Title: Tricoumaroyl spermidine

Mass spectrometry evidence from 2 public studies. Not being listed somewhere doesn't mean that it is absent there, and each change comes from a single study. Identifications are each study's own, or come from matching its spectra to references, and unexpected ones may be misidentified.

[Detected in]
- hindgut (Apis mellifera) [1 study]
- floral nectar (Eriobotrya japonica) [1 study]
- honey (Eriobotrya japonica) [1 study]

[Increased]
- mature loquat (Eriobotrya japonica) honey made by honey bees vs floral nectar of loquat (Eriobotrya japonica); loquat honey vs loquat nectar: 1.6x (n=3)